## PC 22:6_22:6

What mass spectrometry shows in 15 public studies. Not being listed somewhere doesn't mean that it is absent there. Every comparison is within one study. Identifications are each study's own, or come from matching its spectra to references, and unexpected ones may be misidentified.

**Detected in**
heart (Mus musculus)	4 studies
hindgut (Cyprinus carpio)	1 study
hindgut (Cyprinus carpio with Aeromonas hydrophila)	1 study
intestinal contents (Cyprinus carpio)	1 study
kidney marrow (Danio rerio)	1 study
brain (Eleutheronema tetradactylum)	1 study
cultured cells (Emiliania huxleyi)	1 study
cultured cells (Emiliania huxleyi with Emiliania huxleyi virus)	1 study
heart left ventricle (Mus musculus)	1 study
skeletal muscle (Mus musculus)	1 study
gastrocnemius muscle (Mus musculus)	1 study
liver (Mus musculus)	1 study
eye (Mus musculus)	1 study
retina (Mus musculus)	1 study

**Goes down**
two-hit HFpEF (high-fat diet + L-NAME) vs control, in heart tissue of mice: 3× (n=3)
four weeks of swimming exercise vs sedentary, in heart tissue of C57BL/6J mice: 1.8× (n=5)
oxygen-induced retinopathy vs normal development, postnatal day 17, in retinas of C57BL/6J mouse pups: 1.9× (n=6)